Title: Androstenedione

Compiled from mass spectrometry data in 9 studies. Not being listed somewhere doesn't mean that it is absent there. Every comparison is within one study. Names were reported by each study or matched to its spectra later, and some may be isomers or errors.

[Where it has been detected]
* blood serum (Homo sapiens) [3 studies]
* ovary (Canis lupus familiaris) [1 study]
* ovary (Capra hircus) [1 study]
* diabetic foot ulcer (Homo sapiens with Staphylococcus aureus) [1 study]
* blood plasma (Homo sapiens) [1 study]
* testis (Mus musculus) [1 study]
* blood plasma (Sus scrofa) [1 study]